# Caecal content metabolites in female rats given glyphosate at 175 mg/kg/day compared with untreated rats

Female Sprague-Dawley rats received glyphosate acid at 175 mg/kg body weight per day in drinking water for 90 days, and their caecal content was compared with that of rats given plain tap water. Glyphosate is a herbicide that blocks EPSP synthase in the shikimate pathway, the route to aromatic amino acids that plants and many bacteria use but animals lack.

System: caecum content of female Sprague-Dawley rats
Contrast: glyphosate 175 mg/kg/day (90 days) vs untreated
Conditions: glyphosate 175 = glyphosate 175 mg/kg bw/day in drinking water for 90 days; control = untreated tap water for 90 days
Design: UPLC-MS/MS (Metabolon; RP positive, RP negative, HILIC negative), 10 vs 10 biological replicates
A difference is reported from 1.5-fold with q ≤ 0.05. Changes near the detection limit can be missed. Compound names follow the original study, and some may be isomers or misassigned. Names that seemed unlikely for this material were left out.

Of 683 compounds compared, 2 were higher and none lower in “glyphosate 175” than in “control”.

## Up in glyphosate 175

| compound | fold change | replicates agreeing | q |
| --- | --- | --- | --- |
| 3-Dehydroshikimic acid | 5.5× | 10/10 | 0.004 |
| Val-Gly | 2.7× | 10/10 | 0.004 |

The largest change is a rise in 3-dehydroshikimic acid, an intermediate of the shikimate pathway upstream of EPSP synthase. In the caecum this pathway belongs to the gut bacteria, not the host. The overall pattern of change is also seen, more weakly, in rats given lower glyphosate doses or the Roundup formulation.